# Cer 18:0;O3/22:0;O

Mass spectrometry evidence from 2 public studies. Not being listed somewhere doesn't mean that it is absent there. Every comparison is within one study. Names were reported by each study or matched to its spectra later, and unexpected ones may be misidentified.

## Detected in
* root (Arabidopsis thaliana)	1 study
* seed (Chenopodium album)	1 study
* seed (Chenopodium formosanum)	1 study
* seed (Chenopodium quinoa)	1 study